Effect of C6-ceramide on sphingolipids in Epstein-Barr virus-infected human AGS gastric carcinoma cells

AGS gastric carcinoma cells latently infected with Epstein-Barr virus were treated with C6-ceramide or with DMSO vehicle. C6-ceramide is a cell-permeable short-chain ceramide analogue, and in these cells it is reported to trigger the switch from latent to lytic viral replication. Sphingolipids were measured by reversed-phase LC-MS in positive ion mode.

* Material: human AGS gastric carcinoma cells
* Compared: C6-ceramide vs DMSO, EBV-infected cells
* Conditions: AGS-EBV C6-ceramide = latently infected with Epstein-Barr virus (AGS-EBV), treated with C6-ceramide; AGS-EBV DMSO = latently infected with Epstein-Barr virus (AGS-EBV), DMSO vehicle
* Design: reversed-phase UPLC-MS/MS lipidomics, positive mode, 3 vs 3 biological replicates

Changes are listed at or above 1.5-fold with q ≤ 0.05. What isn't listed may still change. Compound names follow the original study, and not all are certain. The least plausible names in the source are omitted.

Of 25 compounds compared, 18 were higher and 2 lower in “AGS-EBV C6-ceramide” than in “AGS-EBV DMSO”.

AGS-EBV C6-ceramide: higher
* HexCer 18:1;O2/14:0	62-fold, 3/3 agree
* HexCer 18:1;O2/16:0	25-fold, 3/3 agree
* HexCer 18:1;O2/22:0	8.2-fold, 3/3 agree
* Cer 18:1;O2/18:0	7.4-fold, 3/3 agree
* Cer 18:1;O2/16:0	7.2-fold, 3/3 agree
* Cer 18:1;O2/14:0	6.6-fold, 3/3 agree
* HexCer 18:1;O2/24:1	6.5-fold, 3/3 agree
* Hex2Cer 18:1;O2/16:0	5.5-fold, 3/3 agree
* HexCer 18:2;O2/16:0	5.2-fold, 3/3 agree
* Cer 18:1;O2/20:0	4.4-fold, 3/3 agree
* HexCer 18:1;O2/24:0	4-fold, 3/3 agree
* Hex2Cer 18:1;O2/24:1	3.6-fold, 3/3 agree
* Cer 18:1;O2/22:1	2.2-fold, 3/3 agree
* Cer 18:1;O2/22:0	2.1-fold, 3/3 agree
* Cer 17:1;O2/16:0	2-fold, 3/3 agree
* Hex2Cer 18:1;O2/24:0	1.8-fold, 3/3 agree
* Cer 18:1;O2/24:2	1.6-fold, 3/3 agree
* Cer 18:2;O2/16:0	1.5-fold, 3/3 agree

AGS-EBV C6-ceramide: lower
* SM 40:2;2O	2.9-fold, 3/3 agree
* SM 38:1;O2	2-fold, 3/3 agree

Hexosylceramides show the largest increases, especially the C14 and C16 species. Most long-chain ceramides also increase, while two sphingomyelins fall. The added C6-ceramide itself is not among the reported species.